== Bile acids in meconium of healthy full-term human newborns ==

Meconium is a newborn's first stool. It builds up in the fetal gut from shed intestinal cells, swallowed amniotic fluid and bile, and was collected here within 24 hours of birth. Primary bile acids such as cholic and chenodeoxycholic acid are made in the liver and conjugated to taurine or glycine. Gut bacteria later turn them into secondary bile acids, and the fetal gut is only beginning to be colonized. A targeted tandem mass spectrometry panel measured individual bile acids in each stool sample.

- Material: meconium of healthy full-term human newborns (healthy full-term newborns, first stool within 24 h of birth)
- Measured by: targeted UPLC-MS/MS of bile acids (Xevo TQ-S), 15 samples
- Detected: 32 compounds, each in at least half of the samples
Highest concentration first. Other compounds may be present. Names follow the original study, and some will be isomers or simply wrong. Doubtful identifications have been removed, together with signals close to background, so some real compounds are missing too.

rank	compound	detected in
1	Taurohyocholic acid	15/15
2	Taurocholic acid	15/15
3	Taurochenodeoxycholic acid	15/15
4	Taurohyodeoxycholic acid	15/15
5	Glycocholic acid	15/15
6	Tauro-omega-muricholic acid	15/15
7	Tauro-alpha-muricholic acid	15/15
8	Sulfolithocholylglycine	15/15
9	Glycohyocholic acid	15/15
10	Deoxycholic acid 3-sulfate	15/15
11	Glycochenodeoxycholic acid	15/15
12	Ursodeoxycholic acid 7-sulfate	15/15
13	Lithocholic acid 3-sulfate	15/15
14	Glycohyodeoxycholic acid	15/15
15	Cholic acid	15/15
16	Taurodeoxycholic acid	15/15
17	Tauroursodeoxycholic acid	15/15
18	Glycodeoxycholic acid	15/15
19	beta-Muricholic acid	15/15
20	Glycoursodeoxycholic acid	15/15
21	Hyocholic acid	15/15
22	alpha-Muricholic acid	15/15
23	Hyodeoxycholic acid	15/15
24	Taurolithocholic acid	15/15
25	7-Dehydrocholic acid	13/15
26	3-Oxocholic acid	15/15
27	12-Ketochenodeoxycholic acid	12/15
28	12-Ketolithocholic acid	15/15
29	Isolithocholic acid	15/15
30	Isoallolithocholic acid	9/15
31	7-Ketolithocholic acid	15/15
32	Lithocholic acid	15/15

Taurine conjugates lead the list, with taurohyocholic, taurocholic and taurochenodeoxycholic acid on top. Unconjugated bile acids such as cholic and lithocholic acid rank far lower. Bile acids carrying a 6-hydroxyl group (hyocholic and hyodeoxycholic conjugates and muricholic acids) and several sulfated species, such as sulfolithocholylglycine and deoxycholic acid 3-sulfate, are also prominent.